Amino acids in granulosa cells from hyperandrogenic versus normo-androgenic PCOS

Polycystic ovary syndrome is a common cause of female infertility, and some patients have excess androgens while others do not. Granulosa cells were collected at oocyte retrieval from women with either subtype and profiled with a targeted amino acid panel. SLC1A5 is a plasma-membrane transporter of glutamine and other neutral amino acids, and the study proposes that androgens raise its expression in granulosa cells.

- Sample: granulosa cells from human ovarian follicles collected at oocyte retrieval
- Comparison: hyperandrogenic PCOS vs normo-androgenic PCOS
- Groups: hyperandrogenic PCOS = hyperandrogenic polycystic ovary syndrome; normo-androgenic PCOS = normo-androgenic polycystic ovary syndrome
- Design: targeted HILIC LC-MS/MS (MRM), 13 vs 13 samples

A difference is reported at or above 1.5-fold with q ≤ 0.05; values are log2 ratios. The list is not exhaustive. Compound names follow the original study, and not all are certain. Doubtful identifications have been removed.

Of 18 compounds tested, 6 were higher and none lower in “hyperandrogenic PCOS” than in “normo-androgenic PCOS”.

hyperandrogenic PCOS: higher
Phenylalanine: +1.1, q=0.04; Glutamine: +0.8, q=0.04; Arginine: +0.7, q=0.04; Glutamic acid: +0.7, q=0.04; Isoleucine: +0.7, q=0.04; Asparagine: +0.6, q=0.04.

All six amino acids that passed the test are higher in the hyperandrogenic group: glutamine and glutamate as well as phenylalanine, isoleucine, asparagine and arginine. This broad rise fits greater amino acid uptake, but the cells come from different women, and individual variation is considerable within each subtype.